Title: Serum metabolites in mice with a non-small cell lung cancer model versus control mice, positive-ion LC-MS

Serum from mice carrying a model of non-small cell lung cancer was compared with serum from control mice by untargeted positive-ion LC-MS. The study went on to test gefitinib, an EGFR tyrosine kinase inhibitor, and the probiotic Lactobacillus rhamnosus GG in this model.

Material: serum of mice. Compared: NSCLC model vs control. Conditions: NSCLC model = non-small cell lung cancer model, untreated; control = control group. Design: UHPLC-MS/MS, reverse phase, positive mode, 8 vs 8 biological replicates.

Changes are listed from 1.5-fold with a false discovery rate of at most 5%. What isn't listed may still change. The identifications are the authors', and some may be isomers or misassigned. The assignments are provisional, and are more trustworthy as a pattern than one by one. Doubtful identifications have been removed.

Of 66 compounds compared, 1 was higher and 3 lower in “NSCLC model” than in “control”.

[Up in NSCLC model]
Cysteine-glutathione disulfide: 3.2x, 8/8 agree.

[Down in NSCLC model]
Cytidine: 9.9x, 8/8 agree; Leu-Pro: 1.6x, 8/8 agree; Biliverdin: 1.5x, 8/8 agree.

Serum cytidine is roughly tenfold lower in tumour-model mice, alongside higher cysteine-glutathione disulfide. Tumour-model mice given only the probiotic show much the same pattern, whereas in gefitinib-treated mice cytidine is at or above control levels.